== Small molecules in lungs of mock-inoculated specific-pathogen-free chickens (positive-mode HILIC LC-MS) ==

This sample is the PBS-inoculated reference group from a study of virulent Newcastle disease virus in chickens. Whole lung from specific-pathogen-free birds was extracted and analysed by untargeted HILIC mass spectrometry in positive ion mode, which favours basic and zwitterionic compounds such as choline metabolites, amino acids and carnitines.

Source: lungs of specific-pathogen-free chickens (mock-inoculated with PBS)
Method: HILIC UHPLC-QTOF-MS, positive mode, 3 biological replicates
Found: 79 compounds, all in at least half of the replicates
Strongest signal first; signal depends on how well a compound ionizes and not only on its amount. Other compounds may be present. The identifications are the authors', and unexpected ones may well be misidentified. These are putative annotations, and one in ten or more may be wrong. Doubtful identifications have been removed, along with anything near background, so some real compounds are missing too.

Choline
Phosphocholine
Hypoxanthine
Carnitine
Arginine
Taurine
AMP
Anserine
CAR 2:0
Sphingosine
Carnosine
5'-Methylthioadenosine
Glycerophosphocholine
LPC 18:0
CAR 16:0
Glutathione disulfide
LPC 18:1
Glutamic acid
Inosine
Adenine
Proline
Creatinine
Betaine
Uracil
2-Methylbutyrylcarnitine
Phenylalanine
Pantothenic acid
Leucine
Leu-Leu
Cytidine
CAR 18:0
CDP-choline
Histamine
Dimethylglycine
UMP
3-Methylhistidine
Uridine
Tyrosine
Histidine
Tryptophan
GMP
ADP
Lys-Leu
Phosphoethanolamine
LPE 16:0
Thymine
Glutamine
Pro-Asp
Threonine
Glutathione
Serine
Ile-Glu
CAR 10:0
Pro-Glu
N-Acetylglucosamine
S-Adenosylhomocysteine
Xanthine
CDP-ethanolamine
Alanine
Pro-Ala
Hypotaurine
1-Methylguanosine
N-Acetylhistidine
Glycerophosphoethanolamine
Glycerol 3-phosphate
NAD+
Pipecolic acid
Biliverdin
gamma-Glu-Phe
Asparagine
N2,N2-Dimethylguanosine
cAMP
LPE 18:0
5-Methyluridine
S-Lactoylglutathione
FAD
Uric acid
Phosphocreatine
Glu-Ala

Choline and phosphocholine head the list, consistent with active phosphatidylcholine turnover, a prominent process in lung. Carnitine and short- and long-chain acylcarnitines are well represented, as are taurine and the dipeptides anserine and carnosine. Some of the signal comes from blood within the lung.